**Cer 18:1;O2/18:1**

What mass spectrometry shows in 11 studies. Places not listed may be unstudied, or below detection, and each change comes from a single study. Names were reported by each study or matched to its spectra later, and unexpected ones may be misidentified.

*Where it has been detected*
- blood serum (Homo sapiens)  2 studies
- HL-60 cells (Homo sapiens)  1 study
- colorectal tumor (Homo sapiens)  1 study
- breast milk (Homo sapiens)  1 study
- blood plasma (Homo sapiens)  1 study
- cerebral cortex (Homo sapiens)  1 study
- epidermis (Mus musculus)  1 study
- heart (Mus musculus)  1 study
- brain (Mus musculus)  1 study
- feces (Mus musculus)  1 study
- blubber (Tursiops truncatus)  1 study

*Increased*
- Fatp4 knockout vs heterozygous control [ceramide fraction of free lipids from epidermis of newborn mice]: 3.4× (n=4)

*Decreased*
- Fatp4 knockout with Fatp1 transgene vs Fatp4 knockout [ceramide fraction of free lipids from epidermis of newborn mice]: 4.5× (n=4)
- 4-week swimming exercise vs sedentary [heart tissue of mice]: 2.4× (n=5)